Protein abundance in formalin-fixed paraffin-embedded normal human colonic mucosa [1-413 of 4549]

Normal colonic mucosa from archival formalin-fixed paraffin-embedded (FFPE) pathology specimens was profiled by label-free mass spectrometry. It served as the non-neoplastic reference in a study comparing conventional, sessile serrated and traditional serrated colorectal adenomas. Protein abundances were estimated with iBAQ, which approximates molar amounts, and summarized as a median across individuals.

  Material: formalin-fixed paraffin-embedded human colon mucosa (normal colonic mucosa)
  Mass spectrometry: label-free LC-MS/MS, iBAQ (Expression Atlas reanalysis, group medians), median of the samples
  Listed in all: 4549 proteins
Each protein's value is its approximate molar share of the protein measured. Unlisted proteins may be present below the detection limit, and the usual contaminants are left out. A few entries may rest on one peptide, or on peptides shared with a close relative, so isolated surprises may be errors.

1. HBB Hemoglobin subunit beta [16%]
2. ACTG1 Actin, cytoplasmic 2 [6%]
3. S100A6 Protein S100-A6 [2.6%]
4. H1-4 Histone H1.4 [1.8%]
5. AGR2 Anterior gradient protein 2 homolog [1.3%]
6. PPIA Peptidyl-prolyl cis-trans isomerase A [1.2%]
7. KRT19 Keratin, type I cytoskeletal 19 [1.1%]
8. VIM Vimentin [1%]
9. TUBA1B Tubulin alpha-1B chain [0.9%]
10. PFN1 Profilin-1 [0.88%]
11. EEF1A1 Elongation factor 1-alpha 1 [0.81%]
12. FABP1 Fatty acid-binding protein, liver [0.81%]
13. H1-0 Histone H1.0 [0.8%]
14. GAPDH Glyceraldehyde-3-phosphate dehydrogenase [0.77%]
15. TUBB4B Tubulin beta-4B chain [0.62%]
16. KRT18 Keratin, type I cytoskeletal 18 [0.61%]
17. ANXA2 Annexin A2 [0.61%]
18. ATP5F1A ATP synthase F(1) complex subunit alpha, mitochondrial [0.6%]
19. PRDX1 Peroxiredoxin-1 [0.55%]
20. MYL6 Myosin light polypeptide 6 [0.51%]
21. TAGLN Transgelin [0.51%]
22. MT-CO2 Cytochrome c oxidase subunit 2 [0.5%]
23. H1-5 Histone H1.5 [0.49%]
24. ACTA2 Actin, aortic smooth muscle [0.49%]
25. TXN Thioredoxin [0.46%]
26. TPM4 Tropomyosin alpha-4 chain [0.46%]
27. ATP5F1B ATP synthase F(1) complex subunit beta, mitochondrial [0.45%]
28. LGALS3 Galectin-3 [0.43%]
29. RPL35 Large ribosomal subunit protein uL29 [0.43%]
30. RPL22 Large ribosomal subunit protein eL22 [0.41%]
31. HBD Hemoglobin subunit delta [0.41%]
32. ENO1 Alpha-enolase [0.4%]
33. RPS28 Small ribosomal subunit protein eS28 [0.4%]
34. LMNA Prelamin-A/C [0.4%]
35. CFL1 Cofilin-1 [0.39%]
36. PRDX2 Peroxiredoxin-2 [0.38%]
37. PRDX5 Peroxiredoxin-5, mitochondrial [0.35%]
38. HSPA8 Heat shock cognate 71 kDa protein [0.34%]
39. HSPE1 10 kDa heat shock protein, mitochondrial [0.32%]
40. CA1 Carbonic anhydrase 1 [0.32%]
41. RPS14 Small ribosomal subunit protein uS11 [0.31%]
42. PPIB Peptidyl-prolyl cis-trans isomerase B [0.31%]
43. SLC25A5 ADP/ATP translocase 2 [0.3%]
44. S100A4 Protein S100-A4 [0.29%]
45. RPL23A Large ribosomal subunit protein uL23 [0.29%]
46. HSP90AA1 Heat shock protein HSP 90-alpha [0.29%]
47. RPLP2 Large ribosomal subunit protein P2 [0.28%]
48. HSPD1 60 kDa heat shock protein, mitochondrial [0.27%]
49. YWHAZ 14-3-3 protein zeta/delta [0.27%]
50. HNRNPA2B1 Heterogeneous nuclear ribonucleoproteins A2/B1 [0.27%]
51. RPS26 Small ribosomal subunit protein eS26 [0.27%]
52. COX5A Cytochrome c oxidase subunit 5A, mitochondrial [0.27%]
53. COX7A2 Cytochrome c oxidase subunit 7A2, mitochondrial [0.27%]
54. RPSA Small ribosomal subunit protein uS2 [0.27%]
55. ALDH2 Aldehyde dehydrogenase, mitochondrial [0.26%]
56. CKB Creatine kinase B-type [0.26%]
57. CLCA1 Calcium-activated chloride channel regulator 1 [0.26%]
58. PKM Pyruvate kinase PKM [0.26%]
59. COX6C Cytochrome c oxidase subunit 6C [0.26%]
60. TPI1 Triosephosphate isomerase [0.26%]
61. RPL18 Large ribosomal subunit protein eL18 [0.26%]
62. TAGLN2 Transgelin-2 [0.25%]
63. HSP90B1 Endoplasmin [0.24%]
64. RPS3 Small ribosomal subunit protein uS3 [0.24%]
65. ANXA5 Annexin A5 [0.23%]
66. MDH2 Malate dehydrogenase, mitochondrial [0.23%]
67. ALDOA Fructose-bisphosphate aldolase A [0.23%]
68. HSPA5 Endoplasmic reticulum chaperone BiP [0.23%]
69. RPL7 Large ribosomal subunit protein uL30 [0.23%]
70. S100A11 Protein S100-A11 [0.22%]
71. RPL13 Large ribosomal subunit protein eL13 [0.22%]
72. ARF4 ADP-ribosylation factor 4 [0.22%]
73. RPS13 Small ribosomal subunit protein uS15 [0.22%]
74. PDIA3 Protein disulfide-isomerase A3 [0.22%]
75. LDHB L-lactate dehydrogenase B chain [0.21%]
76. TMSB4X Thymosin beta-4 [0.21%]
77. RPL27A Large ribosomal subunit protein uL15 [0.21%]
78. APOA1 Apolipoprotein A-I [0.21%]
79. RPL36 Large ribosomal subunit protein eL36 [0.21%]
80. RNASE3 Eosinophil cationic protein [0.21%]
81. PRDX6 Peroxiredoxin-6 [0.2%]
82. RPL31 Large ribosomal subunit protein eL31 [0.2%]
83. RPL38 Large ribosomal subunit protein eL38 [0.2%]
84. RPS8 Small ribosomal subunit protein eS8 [0.2%]
85. ARF1 ADP-ribosylation factor 1 [0.2%]
86. CA2 Carbonic anhydrase 2 [0.2%]
87. RPL6 Large ribosomal subunit protein eL6 [0.2%]
88. HNRNPK Heterogeneous nuclear ribonucleoprotein K [0.2%]
89. PEBP1 Phosphatidylethanolamine-binding protein 1 [0.19%]
90. RPS19 Small ribosomal subunit protein eS19 [0.19%]
91. RPS16 Small ribosomal subunit protein uS9 [0.19%]
92. RPS11 Small ribosomal subunit protein uS17 [0.19%]
93. HNRNPC Heterogeneous nuclear ribonucleoproteins C1/C2 [0.19%]
94. COX5B Cytochrome c oxidase subunit 5B, mitochondrial [0.18%]
95. ARPC4 Actin-related protein 2/3 complex subunit 4 [0.18%]
96. HSPB1 Heat shock protein beta-1 [0.18%]
97. RPS4X Small ribosomal subunit protein eS4, X isoform [0.18%]
98. ADH1C Alcohol dehydrogenase 1C [0.18%]
99. RPL34 Large ribosomal subunit protein eL34 [0.18%]
100. RPL23 Large ribosomal subunit protein uL14 [0.18%]
101. RPL19 Large ribosomal subunit protein eL19 [0.18%]
102. PDIA6 Protein disulfide-isomerase A6 [0.17%]
103. SRI Sorcin [0.17%]
104. NPM1 Nucleophosmin [0.17%]
105. RAB1A Ras-related protein Rab-1A [0.17%]
106. S100A10 Protein S100-A10 [0.16%]
107. RPL4 Large ribosomal subunit protein uL4 [0.16%]
108. RPS6 Small ribosomal subunit protein eS6 [0.16%]
109. RPS15A Small ribosomal subunit protein uS8 [0.16%]
110. ANXA4 Annexin A4 [0.16%]
111. EEF2 Elongation factor 2 [0.15%]
112. CYCS Cytochrome c [0.15%]
113. RPL24 Large ribosomal subunit protein eL24 [0.15%]
114. ATP5F1D ATP synthase F(1) complex subunit delta, mitochondrial [0.15%]
115. PGK1 Phosphoglycerate kinase 1 [0.15%]
116. RPL26L1 Ribosomal protein uL24-like [0.15%]
117. RPL35A Large ribosomal subunit protein eL33 [0.15%]
118. CTSD Cathepsin D [0.14%]
119. RAN GTP-binding nuclear protein Ran [0.14%]
120. EIF4A1 Eukaryotic initiation factor 4A-I [0.14%]
121. GSTP1 Glutathione S-transferase P [0.14%]
122. SELENBP1 Methanethiol oxidase [0.14%]
123. COX4I1 Cytochrome c oxidase subunit 4 isoform 1, mitochondrial [0.14%]
124. RPLP0 Large ribosomal subunit protein uL10 [0.14%]
125. FABP5 Fatty acid-binding protein 5 [0.14%]
126. JCHAIN Immunoglobulin J chain [0.14%]
127. LGALS1 Galectin-1 [0.13%]
128. RPL8 Large ribosomal subunit protein uL2 [0.13%]
129. RPL11 Large ribosomal subunit protein uL5 [0.13%]
130. SH3BGRL3 SH3 domain-binding glutamic acid-rich-like protein 3 [0.13%]
131. PHB1 Prohibitin 1 [0.13%]
132. LASP1 LIM and SH3 domain protein 1 [0.13%]
133. P4HB Protein disulfide-isomerase [0.13%]
134. TUFM Elongation factor Tu, mitochondrial [0.12%]
135. RPS7 Small ribosomal subunit protein eS7 [0.12%]
136. ATP1A1 Sodium/potassium-transporting ATPase subunit alpha-1 [0.12%]
137. ANXA1 Annexin A1 [0.12%]
138. DES Desmin [0.12%]
139. RPS2 Small ribosomal subunit protein uS5 [0.12%]
140. GSN Gelsolin [0.12%]
141. ATP5ME ATP synthase F(0) complex subunit e, mitochondrial [0.12%]
142. RPS3A Small ribosomal subunit protein eS1 [0.12%]
143. MYH9 Myosin-9 [0.12%]
144. NCL Nucleolin [0.12%]
145. RPL12 Large ribosomal subunit protein uL11 [0.12%]
146. IDH2 Isocitrate dehydrogenase [NADP], mitochondrial [0.12%]
147. RPS10 Small ribosomal subunit protein eS10 [0.11%]
148. RPL27 Large ribosomal subunit protein eL27 [0.11%]
149. ANP32A Acidic leucine-rich nuclear phosphoprotein 32 family member A [0.11%]
150. SUMO3 Small ubiquitin-related modifier 3 [0.11%]
151. ETFB Electron transfer flavoprotein subunit beta [0.11%]
152. TKT Transketolase [0.11%]
153. HNRNPD Heterogeneous nuclear ribonucleoprotein D0 [0.11%]
154. RAB7A Ras-related protein Rab-7a [0.11%]
155. ERH Enhancer of rudimentary homolog [0.11%]
156. SUB1 Activated RNA polymerase II transcriptional coactivator p15 [0.11%]
157. PDIA4 Protein disulfide-isomerase A4 [0.11%]
158. HSP90AB1 Heat shock protein HSP 90-beta [0.11%]
159. PARK7 Parkinson disease protein 7 [0.11%]
160. RPS21 Small ribosomal subunit protein eS21 [0.11%]
161. CNN1 Calponin-1 [0.11%]
162. HMGCS2 Hydroxymethylglutaryl-CoA synthase, mitochondrial [0.11%]
163. PRDX3 Thioredoxin-dependent peroxide reductase, mitochondrial [0.11%]
164. RPL15 Large ribosomal subunit protein eL15 [0.11%]
165. RPL10A Large ribosomal subunit protein uL1 [0.11%]
166. OGN Mimecan [0.1%]
167. MVP Major vault protein [0.1%]
168. RPL28 Large ribosomal subunit protein eL28 [0.1%]
169. RPS27L Ribosomal protein eS27-like [0.1%]
170. ATP5MG ATP synthase F(0) complex subunit g, mitochondrial [0.1%]
171. GDI2 Rab GDP dissociation inhibitor beta [0.098%]
172. RACK1 Small ribosomal subunit protein RACK1 [0.098%]
173. SRSF3 Serine/arginine-rich splicing factor 3 [0.097%]
174. SNRPD3 Small nuclear ribonucleoprotein Sm D3 [0.097%]
175. UQCRB Cytochrome b-c1 complex subunit 7 [0.097%]
176. RAB11B Ras-related protein Rab-11B [0.096%]
177. RPL14 Large ribosomal subunit protein eL14 [0.096%]
178. LUM Lumican [0.095%]
179. RPS23 Small ribosomal subunit protein uS12 [0.095%]
180. SRSF1 Serine/arginine-rich splicing factor 1 [0.095%]
181. NME1 Nucleoside diphosphate kinase A [0.095%]
182. HMGB1 High mobility group protein B1 [0.094%]
183. VDAC1 Non-selective voltage-gated ion channel VDAC1 [0.093%]
184. HADHB Trifunctional enzyme subunit beta, mitochondrial [0.091%]
185. ATP5PD ATP synthase peripheral stalk subunit d, mitochondrial [0.091%]
186. CS Citrate synthase, mitochondrial [0.091%]
187. CRIP1 Cysteine-rich protein 1 [0.09%]
188. RPS20 Small ribosomal subunit protein uS10 [0.09%]
189. TPM3 Tropomyosin alpha-3 chain [0.089%]
190. RHOA Transforming protein RhoA [0.088%]
191. IDH1 Isocitrate dehydrogenase [NADP] cytoplasmic [0.084%]
192. LMNB1 Lamin-B1 [0.084%]
193. RPL29 Large ribosomal subunit protein eL29 [0.084%]
194. SFN 14-3-3 protein sigma [0.083%]
195. RAP1B Ras-related protein Rap-1b [0.083%]
196. MSN Moesin [0.082%]
197. ATP5PO ATP synthase peripheral stalk subunit OSCP, mitochondrial [0.082%]
198. MGST2 Microsomal glutathione S-transferase 2 [0.082%]
199. TALDO1 Transaldolase [0.082%]
200. DAD1 Dolichyl-diphosphooligosaccharide--protein glycosyltransferase subunit DAD1 [0.081%]
201. SOD2 [0.081%]
202. SUCLG2 Succinate--CoA ligase [GDP-forming] subunit beta, mitochondrial [0.08%]
203. ATP5F1C ATP synthase F(1) complex subunit gamma, mitochondrial [0.079%]
204. UBE2N Ubiquitin-conjugating enzyme E2 N [0.079%]
205. ETHE1 Persulfide dioxygenase ETHE1, mitochondrial [0.079%]
206. HNRNPU Heterogeneous nuclear ribonucleoprotein U [0.078%]
207. MDH1 Malate dehydrogenase, cytoplasmic [0.078%]
208. MORF4L1 Mortality factor 4-like protein 1 [0.077%]
209. PTMA Prothymosin alpha [0.077%]
210. HP Haptoglobin [0.076%]
211. RAB5C Ras-related protein Rab-5C [0.076%]
212. GNG12 Guanine nucleotide-binding protein G(I)/G(S)/G(O) subunit gamma-12 [0.075%]
213. PHB2 Prohibitin-2 [0.075%]
214. YWHAB 14-3-3 protein beta/alpha [0.075%]
215. RPLP1 Large ribosomal subunit protein P1 [0.074%]
216. CAPNS1 Calpain small subunit 1 [0.073%]
217. UQCRC2 Cytochrome b-c1 complex subunit 2, mitochondrial [0.073%]
218. AGR3 Anterior gradient protein 3 [0.073%]
219. HSPA9 Stress-70 protein, mitochondrial [0.073%]
220. SERPINB1 Leukocyte elastase inhibitor [0.072%]
221. RPL10 Large ribosomal subunit protein uL16 [0.071%]
222. VDAC2 Non-selective voltage-gated ion channel VDAC2 [0.071%]
223. CMPK1 UMP-CMP kinase [0.071%]
224. TPM1 Tropomyosin alpha-1 chain [0.071%]
225. PCBP1 Poly(rC)-binding protein 1 [0.071%]
226. PGRMC1 Membrane-associated progesterone receptor component 1 [0.07%]
227. CALR Calreticulin [0.07%]
228. SLC25A3 Solute carrier family 25 member 3 [0.07%]
229. RPL13A Large ribosomal subunit protein uL13 [0.069%]
230. AHCY Adenosylhomocysteinase [0.068%]
231. RPL32 Large ribosomal subunit protein eL32 [0.068%]
232. ARHGDIA Rho GDP-dissociation inhibitor 1 [0.068%]
233. SFPQ Splicing factor, proline- and glutamine-rich [0.068%]
234. TF Serotransferrin [0.067%]
235. LCP1 Plastin-2 [0.067%]
236. TXNDC5 Thioredoxin domain-containing protein 5 [0.067%]
237. PRKCSH Glucosidase 2 subunit beta [0.066%]
238. RPL9 Large ribosomal subunit protein uL6 [0.066%]
239. SRSF2 Serine/arginine-rich splicing factor 2 [0.065%]
240. CORO1A Coronin-1A [0.065%]
241. FLNA Filamin-A [0.064%]
242. XRCC6 X-ray repair cross-complementing protein 6 [0.064%]
243. VCP Transitional endoplasmic reticulum ATPase [0.064%]
244. UQCRC1 Cytochrome b-c1 complex subunit 1, mitochondrial [0.064%]
245. ACO2 Aconitate hydratase, mitochondrial [0.063%]
246. CAT Catalase [0.063%]
247. CLDN3 Claudin-3 [0.063%]
248. ACAA2 3-ketoacyl-CoA thiolase, mitochondrial [0.063%]
249. HADH Hydroxyacyl-coenzyme A dehydrogenase, mitochondrial [0.062%]
250. SQOR Sulfide:quinone oxidoreductase, mitochondrial [0.062%]
251. ACTR2 Actin-related protein 2 [0.062%]
252. HINT1 Adenosine 5'-monophosphoramidase HINT1 [0.062%]
253. CAPZB F-actin-capping protein subunit beta [0.061%]
254. COTL1 Coactosin-like protein [0.061%]
255. CBR1 Carbonyl reductase [NADPH] 1 [0.061%]
256. ACAT1 Acetyl-CoA acetyltransferase, mitochondrial [0.06%]
257. COL6A3 Collagen alpha-3(VI) chain [0.06%]
258. FKBP1A Peptidyl-prolyl cis-trans isomerase FKBP1A [0.06%]
259. HNRNPM Heterogeneous nuclear ribonucleoprotein M [0.059%]
260. RPL36AL Ribosomal protein eL42-like [0.059%]
261. SNRPE Small nuclear ribonucleoprotein E [0.059%]
262. EEF1G Elongation factor 1-gamma [0.058%]
263. EFHD2 EF-hand domain-containing protein D2 [0.058%]
264. TST Thiosulfate sulfurtransferase [0.058%]
265. CD9 CD9 antigen [0.058%]
266. CCT3 T-complex protein 1 subunit gamma [0.058%]
267. GNB1 Guanine nucleotide-binding protein G(I)/G(S)/G(T) subunit beta-1 [0.058%]
268. RPN1 Dolichyl-diphosphooligosaccharide--protein glycosyltransferase subunit 1 [0.058%]
269. CAPG Macrophage-capping protein [0.058%]
270. RPL30 Large ribosomal subunit protein eL30 [0.058%]
271. AKR1A1 Aldo-keto reductase family 1 member A1 [0.058%]
272. BLVRB Flavin reductase (NADPH) [0.058%]
273. VIL1 Villin-1 [0.057%]
274. NMES1 Normal mucosa of esophagus-specific gene 1 protein [0.057%]
275. COL6A2 Collagen alpha-2(VI) chain [0.056%]
276. CSTB Cystatin-B [0.056%]
277. WDR1 WD repeat-containing protein 1 [0.056%]
278. PDLIM1 PDZ and LIM domain protein 1 [0.055%]
279. ANXA6 Annexin A6 [0.055%]
280. CLTA Clathrin light chain A [0.055%]
281. CCT8 T-complex protein 1 subunit theta [0.055%]
282. ATP1B1 Sodium/potassium-transporting ATPase subunit beta-1 [0.055%]
283. LSM3 U6 snRNA-associated Sm-like protein LSm3 [0.055%]
284. HNRNPA3 Heterogeneous nuclear ribonucleoprotein A3 [0.055%]
285. APOA2 Apolipoprotein A-II [0.055%]
286. PSMA4 Proteasome subunit alpha type-4 [0.054%]
287. RPS12 Small ribosomal subunit protein eS12 [0.054%]
288. S100A9 Protein S100-A9 [0.054%]
289. RPS5 Small ribosomal subunit protein uS7 [0.054%]
290. SOD1 Superoxide dismutase [Cu-Zn] [0.053%]
291. RAB6A Ras-related protein Rab-6A [0.053%]
292. ACTR3 Actin-related protein 3 [0.053%]
293. EPX Eosinophil peroxidase [0.052%]
294. COL1A2 Collagen alpha-2(I) chain [0.052%]
295. VCL Vinculin [0.052%]
296. DLST Dihydrolipoyllysine-residue succinyltransferase component of 2-oxoglutarate dehydrogenase complex, mitochondrial [0.052%]
297. MYL9 Myosin regulatory light polypeptide 9 [0.052%]
298. CPA3 Mast cell carboxypeptidase A [0.051%]
299. CCT6A T-complex protein 1 subunit zeta [0.051%]
300. GOT2 Aspartate aminotransferase, mitochondrial [0.051%]
301. ACADVL Very long-chain specific acyl-CoA dehydrogenase, mitochondrial [0.051%]
302. IQGAP1 Ras GTPase-activating-like protein IQGAP1 [0.05%]
303. SRP14 Signal recognition particle 14 kDa protein [0.05%]
304. MACROH2A1 Core histone macro-H2A.1 [0.05%]
305. CAP1 Adenylyl cyclase-associated protein 1 [0.05%]
306. ST13 Hsc70-interacting protein [0.05%]
307. CLTC Clathrin heavy chain 1 [0.05%]
308. ANXA11 Annexin A11 [0.05%]
309. HSD17B10 3-hydroxyacyl-CoA dehydrogenase type-2 [0.049%]
310. GANAB Neutral alpha-glucosidase AB [0.049%]
311. RPL5 Large ribosomal subunit protein uL18 [0.049%]
312. TPD52 Tumor protein D52 [0.049%]
313. CSRP1 Cysteine and glycine-rich protein 1 [0.049%]
314. CYB5R3 NADH-cytochrome b5 reductase 3 [0.049%]
315. ORM1 Alpha-1-acid glycoprotein 1 [0.048%]
316. FH Fumarate hydratase, mitochondrial [0.048%]
317. RPS24 Small ribosomal subunit protein eS24 [0.048%]
318. UGDH UDP-glucose 6-dehydrogenase [0.048%]
319. PYCARD Apoptosis-associated speck-like protein containing a CARD [0.048%]
320. ARPC2 Actin-related protein 2/3 complex subunit 2 [0.048%]
321. RAB2A Ras-related protein Rab-2A [0.048%]
322. PSMA5 Proteasome subunit alpha type-5 [0.048%]
323. PSMB2 Proteasome subunit beta type-2 [0.048%]
324. LMNB2 Lamin-B2 [0.047%]
325. PIGR Polymeric immunoglobulin receptor [0.047%]
326. SEC61B Protein transport protein Sec61 subunit beta [0.047%]
327. HMGB2 High mobility group protein B2 [0.047%]
328. UGT2B17 UDP-glucuronosyltransferase 2B17 [0.047%]
329. HADHA Trifunctional enzyme subunit alpha, mitochondrial [0.047%]
330. UQCRFS1 Cytochrome b-c1 complex subunit Rieske, mitochondrial [0.047%]
331. FUCA1 Tissue alpha-L-fucosidase [0.047%]
332. ETFA Electron transfer flavoprotein subunit alpha, mitochondrial [0.047%]
333. ECI1 Enoyl-CoA delta isomerase 1, mitochondrial [0.047%]
334. GMDS GDP-mannose 4,6 dehydratase [0.047%]
335. FGG Fibrinogen gamma chain [0.046%]
336. FLNB Filamin-B [0.045%]
337. ALDH1B1 Aldehyde dehydrogenase X, mitochondrial [0.045%]
338. NONO Non-POU domain-containing octamer-binding protein [0.045%]
339. RPL3 Large ribosomal subunit protein uL3 [0.045%]
340. DECR1 2,4-dienoyl-CoA reductase [(3E)-enoyl-CoA-producing], mitochondrial [0.045%]
341. TSPAN8 Tetraspanin-8 [0.044%]
342. HSPA6 Heat shock 70 kDa protein 6 [0.044%]
343. HP1BP3 Heterochromatin protein 1-binding protein 3 [0.044%]
344. RALY RNA-binding protein Raly [0.044%]
345. SNRPD1 Small nuclear ribonucleoprotein Sm D1 [0.044%]
346. MAOA Amine oxidase [flavin-containing] A [0.044%]
347. COL1A1 Collagen alpha-1(I) chain [0.043%]
348. ATP5PB ATP synthase peripheral stalk subunit b, mitochondrial [0.043%]
349. SRSF7 Serine/arginine-rich splicing factor 7 [0.042%]
350. RPL18A Large ribosomal subunit protein eL20 [0.042%]
351. SRSF6 Serine/arginine-rich splicing factor 6 [0.042%]
352. RPL17 Large ribosomal subunit protein uL22 [0.042%]
353. CCT2 T-complex protein 1 subunit beta [0.042%]
354. S100A8 Protein S100-A8 [0.042%]
355. MZB1 Marginal zone B- and B1-cell-specific protein [0.042%]
356. APRT Adenine phosphoribosyltransferase [0.042%]
357. RANBP1 Ran-specific GTPase-activating protein [0.042%]
358. CCT4 T-complex protein 1 subunit delta [0.042%]
359. PGRMC2 Membrane-associated progesterone receptor component 2 [0.041%]
360. SEC22B Vesicle-trafficking protein SEC22b [0.041%]
361. ALDH1A1 Aldehyde dehydrogenase 1A1 [0.041%]
362. SSR4 Translocon-associated protein subunit delta [0.041%]
363. SH3BGRL Adapter SH3BGRL [0.041%]
364. PSMA7 Proteasome subunit alpha type-7 [0.04%]
365. DDX17 Probable ATP-dependent RNA helicase DDX17 [0.04%]
366. TBCA Tubulin-specific chaperone A [0.04%]
367. PA2G4 Proliferation-associated protein 2G4 [0.04%]
368. TMSB10 Thymosin beta-10 [0.04%]
369. PGAM1 Phosphoglycerate mutase 1 [0.04%]
370. MT-ATP6 ATP synthase F(0) complex subunit a [0.04%]
371. NDUFB4 NADH dehydrogenase [ubiquinone] 1 beta subcomplex subunit 4 [0.039%]
372. DSTN Destrin [0.039%]
373. CNDP2 Cytosolic non-specific dipeptidase [0.039%]
374. ECHS1 Enoyl-CoA hydratase, mitochondrial [0.039%]
375. DCN Decorin [0.039%]
376. ARL6IP5 PRA1 family protein 3 [0.039%]
377. CTNNA1 Catenin alpha-1 [0.038%]
378. CDH17 Cadherin-17 [0.038%]
379. TCP1 T-complex protein 1 subunit alpha [0.038%]
380. SNRPD2 Small nuclear ribonucleoprotein Sm D2 [0.038%]
381. ACP1 Low molecular weight phosphotyrosine protein phosphatase [0.038%]
382. TUBA4A Tubulin alpha-4A chain [0.037%]
383. CTSZ Cathepsin Z [0.037%]
384. S100P Protein S100-P [0.037%]
385. CTSG Cathepsin G [0.037%]
386. PPA1 Inorganic pyrophosphatase [0.037%]
387. HMGA1 High mobility group protein HMG-I/HMG-Y [0.037%]
388. COL6A1 Collagen alpha-1(VI) chain [0.037%]
389. PGD 6-phosphogluconate dehydrogenase, decarboxylating [0.037%]
390. UBA1 Ubiquitin-like modifier-activating enzyme 1 [0.037%]
391. PTBP1 Polypyrimidine tract-binding protein 1 [0.037%]
392. PSMA3 Proteasome subunit alpha type-3 [0.037%]
393. DDOST Dolichyl-diphosphooligosaccharide--protein glycosyltransferase 48 kDa subunit [0.037%]
394. SERPINA3 Alpha-1-antichymotrypsin [0.037%]
395. MYH14 Myosin-14 [0.036%]
396. DDAH1 N(G),N(G)-dimethylarginine dimethylaminohydrolase 1 [0.036%]
397. DBI Acyl-CoA-binding protein [0.036%]
398. ACADS Short-chain specific acyl-CoA dehydrogenase, mitochondrial [0.036%]
399. ZG16 Zymogen granule membrane protein 16 [0.036%]
400. KCTD12 BTB/POZ domain-containing protein KCTD12 [0.036%]
401. UFM1 Ubiquitin-fold modifier 1 [0.036%]
402. CMBL Carboxymethylenebutenolidase homolog [0.036%]
403. TSTD1 Thiosulfate:glutathione sulfurtransferase [0.036%]
404. ANXA7 Annexin A7 [0.036%]
405. TMEM109 Voltage-gated monoatomic cation channel TMEM109 [0.036%]
406. FGA Fibrinogen alpha chain [0.035%]
407. GFPT1 Glutamine--fructose-6-phosphate aminotransferase [isomerizing] 1 [0.035%]
408. PSMA6 Proteasome subunit alpha type-6 [0.035%]
409. GLUD1 Glutamate dehydrogenase 1, mitochondrial [0.035%]
410. SNRPG Small nuclear ribonucleoprotein G [0.035%]
411. GNAI2 Guanine nucleotide-binding protein G(i) subunit alpha-2 [0.035%]
412. FTL Ferritin light chain [0.035%]
413. ERP29 Endoplasmic reticulum resident protein 29 [0.035%]

Hemoglobin beta tops the list by a wide margin, reflecting blood retained in the tissue sample. Epithelial proteins such as AGR2, FABP1, carbonic anhydrase 1 and keratins 19 and 18 rank among the most abundant, alongside smooth muscle actin and transgelin, which likely come from the muscularis mucosae. Linker histones rank unusually high, which may partly reflect how well they are recovered from fixed tissue.